# Dissolved metabolites in seawater after incubation with the Caribbean sea fan Gorgonia ventalina

Small fragments of the common sea fan Gorgonia ventalina, an octocoral, were collected near St. John in the U.S. Virgin Islands. Each was held for eight hours in filtered offshore seawater in a lit, aerated tank. The water was then refiltered, acidified and passed through a hydrophobic solid-phase resin, and the retained compounds were measured by targeted LC-MS/MS against authentic standards. The water holds the organism's exudates together with whatever dissolved organic matter the offshore seawater already carried.

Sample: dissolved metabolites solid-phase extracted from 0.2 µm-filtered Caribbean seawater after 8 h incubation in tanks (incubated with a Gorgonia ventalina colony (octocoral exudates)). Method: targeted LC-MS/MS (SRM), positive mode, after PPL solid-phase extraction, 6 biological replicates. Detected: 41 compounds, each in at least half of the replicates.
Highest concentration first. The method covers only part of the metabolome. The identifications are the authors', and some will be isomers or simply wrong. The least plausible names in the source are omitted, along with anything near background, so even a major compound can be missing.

1. Phenylalanine
2. Tryptophan
3. Phycocyanobilin | found in 4 of 6
4. Tyrosine
5. Adenine
6. Asparagine
7. Glutathione disulfide
8. Leucine
9. Isoleucine | found in 5 of 6
10. Kynurenine
11. Caffeine
12. Indole-3-acetic acid | found in 5 of 6
13. Cytidine
14. Histamine | found in 3 of 6
15. Chitobiose | found in 3 of 6
16. Uracil | found in 5 of 6
17. Valine | found in 5 of 6
18. Ornithine | found in 3 of 6
19. N-Acetylglucosamine | found in 3 of 6
20. Guanosine
21. Aminobenzoic acid
22. Adenosine
23. Citrulline | found in 4 of 6
24. Aspartic acid
25. Deoxycytidine
26. Guanine | found in 5 of 6
27. NAD+
28. Riboflavin
29. 5'-Methylthioadenosine
30. Proline
31. Cytosine
32. Hypoxanthine
33. AMP | found in 3 of 6
34. N-Acetylmuramic acid | found in 5 of 6
35. UMP | found in 3 of 6
36. Threonine | found in 3 of 6
37. Biotin | found in 3 of 6
38. Xanthine | found in 4 of 6
39. S-Adenosylhomocysteine | found in 3 of 6
40. Homarine | found in 3 of 6
41. Methionine | found in 4 of 6

Aromatic amino acids lead the list, with phenylalanine well ahead of tryptophan and tyrosine, and the tryptophan breakdown product kynurenine is also measured. The plant-type auxin indole-3-acetic acid is detected in this incubation water. Some compounds, such as caffeine, may come from the background seawater rather than from the sea fan.